# TG 16:1_16:1_18:0

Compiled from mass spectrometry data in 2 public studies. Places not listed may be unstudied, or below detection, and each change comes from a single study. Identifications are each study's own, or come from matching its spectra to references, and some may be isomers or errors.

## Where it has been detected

liver (Mus musculus)	1 study
abdominal subcutaneous adipose tissue (Sus scrofa)	1 study
perivascular adipose tissue (Sus scrofa)	1 study
bone marrow adipose tissue (Sus scrofa)	1 study
mesenteric adipose tissue (Sus scrofa)	1 study
epicardial adipose tissue (Sus scrofa)	1 study
omental adipose tissue (Sus scrofa)	1 study
subcutaneous adipose tissue (Sus scrofa)	1 study
intermuscular adipose tissue (Sus scrofa)	1 study
mammary adipose tissue (Sus scrofa)	1 study
pericardial adipose tissue (Sus scrofa)	1 study
perirenal adipose tissue (Sus scrofa)	1 study
retroperitoneal adipose tissue (Sus scrofa)	1 study
spleen-associated adipose tissue (Sus scrofa)	1 study